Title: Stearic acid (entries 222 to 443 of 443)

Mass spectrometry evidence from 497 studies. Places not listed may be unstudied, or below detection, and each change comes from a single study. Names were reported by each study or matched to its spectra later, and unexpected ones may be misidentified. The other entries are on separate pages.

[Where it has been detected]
shoot (Lotus japonicus)	1 study
anterior insular cortex (Macaca fascicularis)	1 study
parietal cortex (Macaca fascicularis)	1 study
primary visual cortex (Macaca fascicularis)	1 study
colon (Macaca fascicularis)	1 study
feces (Manis javanica with Manis pentadactyla)	1 study
cultured cells (Mesorhizobium metallidurans)	1 study
cultured cells (Microchloropsis gaditana)	1 study
epidermis (Mus musculus)	1 study
bone marrow-derived dendritic cells (Mus musculus)	1 study
chondrocytes (Mus musculus)	1 study
duodenal contents (Mus musculus)	1 study
jejunal contents (Mus musculus)	1 study
ileal contents (Mus musculus)	1 study
brown adipocytes (Mus musculus)	1 study
sperm (Mus musculus)	1 study
oral squamous cell carcinoma (Mus musculus)	1 study
femur (Mus musculus)	1 study
heart left ventricle (Mus musculus)	1 study
feces (Mus musculus with Rhizopus microsporus)	1 study
bone marrow-derived osteoclasts (Mus musculus)	1 study
hepatocellular carcinoma (Mus musculus)	1 study
jejunum (Mus musculus)	1 study
medial prefrontal cortex (Mus musculus)	1 study
tumor-associated macrophages (Mus musculus)	1 study
frontal lobe (Mus musculus)	1 study
skin wound (Mus musculus)	1 study
skin (Mus musculus)	1 study
KPC cells (Mus musculus)	1 study
MSIE cells (Mus musculus)	1 study
MC3T3-E1 cells (Mus musculus)	1 study
C2C12 cells (Mus musculus)	1 study
mammary epithelial organoids (Mus musculus)	1 study
colorectal tumor (Mus musculus)	1 study
lung (Mus musculus)	1 study
gut contents (Mus musculus)	1 study
inner ear (Mus musculus)	1 study
epididymal white adipose tissue (Mus musculus)	1 study
skeletal muscle (Mus musculus)	1 study
visceral white adipose tissue (Mus musculus)	1 study
prostate (Mus musculus)	1 study
fetal serum (Mus musculus)	1 study
Th1 cells (Mus musculus)	1 study
brown adipose tissue (Mus musculus)	1 study
entorhinal cortex (Mus musculus)	1 study
primary visual cortex (Mus musculus)	1 study
inguinal white adipose tissue (Mus musculus)	1 study
gonadal white adipose tissue (Mus musculus)	1 study
uterus (Mus musculus)	1 study
bone marrow-derived macrophages (Mus musculus)	1 study
macrophages (Mus musculus)	1 study
retina (Mus musculus)	1 study
striatum (Mus musculus)	1 study
articular cartilage (Mus musculus)	1 study
bone marrow stromal cells (Mus musculus)	1 study
bone marrow monocytes (Mus musculus)	1 study
Hoxb8-ER immortalized myeloid progenitors (Mus musculus)	1 study
cultured cells (Mycobacterium tuberculosis)	1 study
cultured cells (Mycolicibacterium smegmatis)	1 study
leaf (Nicotiana tabacum with Enterobacter hormaechei)	1 study
root (Nicotiana tabacum)	1 study
liver (Oncorhynchus mykiss)	1 study
head kidney monocytes/macrophages (Oreochromis niloticus)	1 study
blood serum (Oreochromis niloticus)	1 study
blood plasma (Oryctolagus cuniculus)	1 study
abdominal aorta (Oryctolagus cuniculus)	1 study
blood plasma (Ovis aries)	1 study
rumen fluid (Ovis aries)	1 study
colonic contents (Ovis aries)	1 study
rumen contents (Ovis aries)	1 study
subcutaneous adipose tissue (Ovis aries)	1 study
omental adipose tissue (Ovis aries)	1 study
mesenteric adipose tissue (Ovis aries)	1 study
retroperitoneal adipose tissue (Ovis aries)	1 study
tail adipose tissue (Ovis aries)	1 study
milk (Ovis aries)	1 study
root (Panicum virgatum with Laccaria bicolor)	1 study
rhizome (Paris polyphylla)	1 study
hepatopancreas (Penaeus vannamei)	1 study
cultured cells (Phaeodactylum tricornutum)	1 study
leaf (Pisum sativum)	1 study
phloem (Populus tremula)	1 study
cambium (Populus tremula)	1 study
expanding xylem (Populus tremula)	1 study
mature xylem (Populus tremula)	1 study
root (Populus trichocarpa)	1 study
root (Populus x canescens)	1 study
root (Populus x canescens with Paxillus involutus)	1 study
cultured cells (Prochlorococcus marinus)	1 study
cultured cells (Prymnesium sp.)	1 study
cultured cells (Pseudo-nitzschia multistriata)	1 study
thallus (Ramalina farinacea)	1 study
blood plasma (Rattus norvegicus)	1 study
brain (Rattus norvegicus)	1 study
cecal content (Rattus norvegicus)	1 study
myocardium (Rattus norvegicus)	1 study
intestinal contents (Rattus norvegicus)	1 study
INS-1 cells (Rattus norvegicus)	1 study
feces (Rattus norvegicus)	1 study
inguinal white adipose tissue (Rattus norvegicus)	1 study
bark (Salix integra)	1 study
bark (Salix miyabeana)	1 study
bark (Salix × jiangsuensis)	1 study
cultured cells (Salmonella enterica)	1 study
intestine (Seriola dumerili)	1 study
leaf (Solanum habrochaites)	1 study
glandular trichome (Solanum habrochaites)	1 study
leaf (Solanum lycopersicum)	1 study
leaf (Solanum tuberosum)	1 study
shoot (Solanum tuberosum)	1 study
tuber (Solanum tuberosum)	1 study
whole plant (Spirodela polyrhiza)	1 study
biofilm (Staphylococcus aureus)	1 study
cultured cells (Streptococcus pneumoniae)	1 study
cultured cells (Streptococcus pyogenes)	1 study
cultured cells (Streptomyces virginiae)	1 study
embryo (Strongylocentrotus purpuratus)	1 study
blood plasma (Sus scrofa)	1 study
backfat (Sus scrofa)	1 study
abdominal subcutaneous adipose tissue (Sus scrofa)	1 study
perivascular adipose tissue (Sus scrofa)	1 study
bone marrow adipose tissue (Sus scrofa)	1 study
epicardial adipose tissue (Sus scrofa)	1 study
intermuscular adipose tissue (Sus scrofa)	1 study
mammary adipose tissue (Sus scrofa)	1 study
perirenal adipose tissue (Sus scrofa)	1 study
spleen-associated adipose tissue (Sus scrofa)	1 study
heart (Sus scrofa)	1 study
milk (Sus scrofa)	1 study
pupa (Telenomus remus)	1 study
larva (Tenebrio molitor)	1 study
cultured cells (Tetraselmis chuii)	1 study
cultured cells (Thalassiosira sp.)	1 study
larva (Thitarodes xiaojinensis)	1 study
larva (Thitarodes xiaojinensis with Ophiocordyceps sinensis)	1 study
grain flour (Triticum aestivum)	1 study
anther (Triticum aestivum with Fusarium graminearum)	1 study
bloodstream form (Trypanosoma brucei)	1 study
cultured cells (Vibrio parahaemolyticus)	1 study
leaf (Withania somnifera)	1 study
agricultural soil (microbial community)	1 study
pasture forage (microbial community)	1 study
rhizosphere soil (microbial community with Nicotiana tabacum with Glycine max)	1 study
compost (microbial community)	1 study
aerobic granular sludge (microbial community)	1 study
forest soil (microbial community)	1 study
cultured cells (microbial community)	1 study
anammox biofilm (microbial community)	1 study
rhizosphere soil (microbial community with Saposhnikovia divaricata)	1 study
rhizosphere soil (microbial community with Solanum lycopersicum)	1 study
rhizosphere soil (microbial community with Solanum lycopersicum with Ralstonia solanacearum)	1 study
rhizosphere (microbial community)	1 study
compost (microbial community with Agaricus bisporus)	1 study
rhizosphere (microbial community with Nicotiana tabacum)	1 study
fermented soybean (microbial community with Glycine max)	1 study
supragingival dental plaque (microbial community with Homo sapiens)	1 study
lake water (microbial community)	1 study
hindgut (microbial community with Bombus terrestris)	1 study
rhizosphere soil (microbial community with Glycine max)	1 study
sediment porewater (microbial community)	1 study

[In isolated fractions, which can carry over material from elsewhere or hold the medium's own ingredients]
cultured cells, culture medium (Saccharomyces cerevisiae)	2 studies
cultured cells, membranes (Akkermansia muciniphila)	1 study
seedling, exudate (Arabidopsis thaliana)	1 study
cultured cells, culture medium (Bacillus subtilis)	1 study
culture medium (Bos taurus with Candida albicans)	1 study
culture medium (Bos taurus with Staphylococcus aureus)	1 study
culture medium (Bos taurus with Candida albicans with Staphylococcus aureus)	1 study
root exudates (Brassica rapa)	1 study
cultured cells, culture medium (Enterococcus faecium)	1 study
cultured cells, membranes (Escherichia coli)	1 study
cultured cells, membranes (Fusobacterium nucleatum)	1 study
cultured cells, membranes (Fusobacterium varium)	1 study
Huh7 cells, Golgi apparatus (Homo sapiens)	1 study
blood plasma, extracellular vesicles (Homo sapiens)	1 study
glioblastoma stem cells, culture medium (Homo sapiens)	1 study
glioblastoma stem cells, culture medium (Homo sapiens with Rattus norvegicus)	1 study
gastric cancer organoids, culture medium (Homo sapiens)	1 study
U251 cells, endoplasmic reticulum (Homo sapiens)	1 study
U251 cells, Golgi apparatus (Homo sapiens)	1 study
brain, Golgi apparatus (Homo sapiens)	1 study
cultured cells, culture medium (Limosilactobacillus fermentum)	1 study
proximal colon, mucus (Mus musculus)	1 study
mid colon, mucus (Mus musculus)	1 study
mammary epithelial organoids, culture medium (Mus musculus)	1 study
adipocytes differentiated from stromal vascular cells, culture medium (Mus musculus)	1 study
root exudate (Oryza sativa)	1 study
brain organoids, culture medium (Rattus norvegicus)	1 study
cultured cells, culture medium (Rhizopus microsporus)	1 study
cultured cells, extracellular vesicles (Shewanella oneidensis)	1 study
cultured cells, culture medium (Trypanosoma congolense)	1 study
culture medium (Trypanosoma congolense)	1 study
gut microbiome culture, culture medium (microbial community)	1 study
industrial wastewater, cell-free filtrate (microbial community)	1 study
biological soil crust, soil water (microbial community)	1 study

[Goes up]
treatment-non-responsive rheumatoid arthritis vs healthy — blood plasma of adults — 1.7x (n=10)
ASN2 deletion vs wild type, both 3 h in DMEM — Candida glabrata cells incubated in DMEM — 2.6x (n=6)
human serum vs RPMI medium — Staphylococcus aureus strain BPH2900 cells — 1.7x (n=6)
pooled human serum vs RPMI medium (2 h) — cells of the clinical Escherichia coli isolate MS14384 — 1.7x (n=6)
pooled human serum (2 h) vs RPMI 1640 medium, strain AJ218 — cells of Klebsiella pneumoniae clinical isolate AJ218 — 1.6x (n=6)
glycerol (YPG) vs glucose (YPD) medium, wild type — Candida auris cells grown on agar plates — 1.5x (n=4)
glycerol (YPG) vs glucose (YPD) medium, bcr1 deletion — Candida auris cells grown on agar plates — 1.6x (n=4)
ketogenic diet vs control purified diet — feces of mice — 1.9x (n=5)
chronic unpredictable mild stress (4 weeks) vs unstressed control — hippocampus of male C57BL/6J mice — 2x (n=6)
podophyllotoxin (20 mg/kg/day) vs control — kidney of Sprague-Dawley rats — 1.5x (n=7)
embryonic day 19.5 vs 15.5 — placenta of mouse embryos in late gestation — 1.8x (n=6)
low potassium (2 weeks) vs control, barren-tolerant ecotype GS2 — roots of wild soybean (Glycine soja) plants — 1.7x (n=4)

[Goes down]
castration-resistant vs hormone-sensitive prostate cancer — blood serum of men with prostate cancer — 2.8x (n=6)
osteoarticular tuberculosis vs rheumatoid arthritis/ankylosing spondylitis — blood serum of adults — 1.7x (n=29)
saline-alkali stress (pH 8.5, 0.5% NaCl) vs normal medium — colonies of Bacillus siamensis BT-9-1 grown on YM agar — 1.6x (n=3)
low-virulent vs high-virulent clinical strains — cells of clinical Acinetobacter baumannii isolates grown in LB medium to OD600 1.0 — 1.8x (n=10)
infants vs their mothers — human feces — 1.6x (n=65)
Semen Cuscutae flavonoids 120 mg/kg daily vs saline, both under chronic unpredictable mild stress — hippocampus of male C57BL/6J mice — 1.8x (n=6)
stepwise acclimation to 25 mM NaCl vs no added salt — rosette leaves of soil-grown Arabidopsis thaliana Col-0 plants — 1.9x (n=6)
stepwise acclimation to 50 mM NaCl vs no added salt — rosette leaves of soil-grown Arabidopsis thaliana Col-0 plants — 2.1x (n=6)
stepwise acclimation to 75 mM NaCl vs no added salt — rosette leaves of soil-grown Arabidopsis thaliana Col-0 plants — 2.4x (n=6)
Ace2 knockout vs wild type — liver of C57BL/6J mice — 1.8x (n=5)
embryonic day 19.5 vs 15.5 — liver of mouse embryos in late gestation — 5.6x (n=6)
tumor (oncogenes induced) vs normal (never induced) — 3D organoids grown from primary mammary epithelial cells of TetO-cMYC/TetO-Neu/MMTV-rtTA mice — 1.8x (n=13)
LPS (100 ng/ml, 24 h) vs untreated — polar metabolite extracts of mouse RAW 264.7 macrophage cells — 1.7x (n=3)
NaCl stress (4 days) vs no salt — roots of hydroponically grown peanut (Arachis hypogaea cv. Luhua 14) seedlings — 2.5x (n=6)

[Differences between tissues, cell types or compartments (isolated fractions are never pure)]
expanding xylem vs cambium — tangential cryosections of the stem wood-forming zone of mature Populus tremula trees — 1.6x lower (n=5)
stipe vs calyx — Capsicum annuum — 1.9x higher (n=3)